## Polar metabolites in human U-87 MG glioblastoma cells (HILIC, negative mode)

U-87 MG is a widely used human glioblastoma cell line, grown here as an adherent monolayer in serum-containing DMEM. Cell pellets were extracted with a methanol/ethanol/water mixture and profiled by hydrophilic-interaction LC-MS/MS in negative ion mode. The study places this line with the mesenchymal glioblastoma models, a subgroup it links to raised L-fucose levels and core fucosylation of proteins.

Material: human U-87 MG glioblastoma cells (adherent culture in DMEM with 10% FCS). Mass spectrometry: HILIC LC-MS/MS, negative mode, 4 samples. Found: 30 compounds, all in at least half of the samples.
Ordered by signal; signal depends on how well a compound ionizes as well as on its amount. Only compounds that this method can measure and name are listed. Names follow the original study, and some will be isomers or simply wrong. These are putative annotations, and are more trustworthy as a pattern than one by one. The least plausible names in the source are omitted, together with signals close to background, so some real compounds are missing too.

- Pyroglutamic acid
- N-Acetylneuraminic acid
- Deoxyuridine
- Glutamic acid
- AMP
- Isoleucine
- 2-Oxobutanoic acid
- Inosine
- Arginine
- Fucose
- Glycerol 3-phosphate
- Ribose 5-phosphate
- UMP
- Valine
- Taurine
- Histidine
- Creatine
- GMP
- Adenine
- CMP
- Phosphoenolpyruvic acid
- Serine
- Ornithine
- Glycine
- Methionine
- Tryptophan
- Citrulline
- N-Acetylglutamic acid
- N-Acetylputrescine
- Pantothenic acid

Pyroglutamic acid leads the list, but part of this signal can form from glutamine and glutamate in the ion source, so it may not reflect the free cellular pool. Sialic acid (N-acetylneuraminic acid) and fucose are both detected, two sugars that cap glycans on cell-surface glycoproteins. Nucleotide monophosphates (AMP, UMP, GMP, CMP) and amino acids make up much of the rest.